**Metabolites in wild-type Streptococcus pneumoniae D39 cells grown in chemically defined medium**

Wild-type Streptococcus pneumoniae strain D39, a standard encapsulated laboratory strain, was grown in a chemically defined medium to early exponential phase. The cells were then pelleted, flash-frozen and profiled by untargeted liquid chromatography–mass spectrometry against a library of authentic standards. Pneumococcus cannot make many amino acids and takes them from the medium, and it needs external choline to decorate its teichoic acids.

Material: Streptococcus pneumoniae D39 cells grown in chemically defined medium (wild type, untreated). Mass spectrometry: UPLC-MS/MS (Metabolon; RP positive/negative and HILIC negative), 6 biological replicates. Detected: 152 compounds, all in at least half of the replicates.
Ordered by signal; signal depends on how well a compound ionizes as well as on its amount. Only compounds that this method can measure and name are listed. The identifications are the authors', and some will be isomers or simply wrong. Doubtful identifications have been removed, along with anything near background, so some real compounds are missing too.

* Glutamic acid
* Leucine
* Phenylalanine
* Isoleucine
* Valine
* Aspartic acid
* Threonine
* Alanine
* Arginine
* Proline
* Palmitic acid
* Lysine
* Stearic acid
* Asparagine
* Tyrosine
* Glutamine
* Pyroglutamic acid
* Serine
* Tryptophan
* Oleic acid or Vaccenic acid
* Phosphocholine
* Methionine
* Glycine
* Palmitoleic acid
* Spermidine
* Myristic acid
* AMP
* Phosphate [found in 4 of 6]
* Choline
* Histidine
* Inosine
* Sedoheptulose 7-phosphate
* Glyceric acid
* Citrulline
* Adenine
* Ornithine
* Adenosine
* NAD+
* Guanine
* Malic acid
* Succinic acid
* Glycerophosphoglycerol
* dTMP
* dAMP
* Hypoxanthine
* Guanosine
* Hexose diphosphate
* Dihydroxyacetone phosphate
* CMP
* CDP-choline
* Nicotinamide
* Xanthine
* dGMP
* Lactic acid
* Pantothenic acid
* Uridine
* UDP
* PG 16:0_18:1
* Glucosamine 6-phosphate
* Glycerol 3-phosphate
* 3-Hydroxyhexadecanoic acid
* Uracil
* Adenosine 2',3'-cyclic phosphate
* Cytosine
* Thiamine
* UMP
* FA 14:1
* Xanthosine
* 6-Phosphogluconic acid
* Fumaric acid
* Glutathione disulfide
* Glycerol
* dCMP
* Nicotinic acid
* 3-Hydroxystearic acid
* Ala-Leu
* Glucose
* Cytidine 2',3'-cyclic phosphate
* LPG 16:0 (tentative)
* Acetylphosphate
* Glucose 6-phosphate
* Pyridoxamine
* Orotic acid
* Thymidine
* Pyridoxamine 5'-phosphate
* Cytidine 3'-monophosphate
* IMP
* FAD
* 3-Phosphoglyceric acid
* 2,3-Dihydroxyisovaleric acid
* myo-Inositol
* Pyridoxine
* Glucose 1-phosphate
* PRPP
* Xanthosine 5'-monophosphate
* Phosphoserine
* 3'-GMP
* Thiamine pyrophosphate
* Pyridoxal
* LPG 18:1 (tentative)
* ADP
* 3'-AMP
* FMN
* GMP
* Deoxyguanosine
* Deoxyuridine
* Ribose 1-phosphate
* Cystine
* Phosphoenolpyruvic acid
* Maltose
* 3'-UMP
* 2-Oxoglutaric acid
* dTDP
* Ribose
* Cytidine
* Galactose 1-phosphate
* 2-Hydroxy-3-methylbutyric acid
* 2-Hydroxyisocaproic acid
* 5'-Methylthioadenosine
* Mannose 1-phosphate
* 3-Hydroxydodecanoic acid
* UTP
* UDP-N-acetylglucosamine
* UDP-glucose
* Mevalonic acid
* Ribitol
* Phenyllactic acid
* Thymine
* ADP-ribose
* dADP
* Deoxycytidine
* S-Adenosylmethionine
* Pyridoxal 5'-phosphate
* 3-Methyl-2-oxobutanoic acid
* CDP
* 3-Hydroxydecanoic acid
* Pseudouridine
* UDP-galactose
* UDP-N-acetylgalactosamine
* Adenylosuccinic acid
* Deoxyadenosine
* Fructose
* Phenylpyruvic acid
* Riboflavin
* Nicotinic acid adenine dinucleotide
* Glutathione
* Biotin
* GDP [found in 4 of 6]
* 3-Hydroxyoctanoic acid
* N-Acetylglucosamine 1-phosphate
* Pyruvic acid [found in 3 of 6]
* Acetyl-CoA [found in 3 of 6]

Free amino acids lead the list, with glutamate, the branched-chain amino acids and phenylalanine at the top, which may partly reflect the amino-acid-rich medium. Palmitic and stearic acids rank high among lipids, and phosphocholine and choline are also prominent, as expected for an organism that builds choline into its cell wall teichoic acids.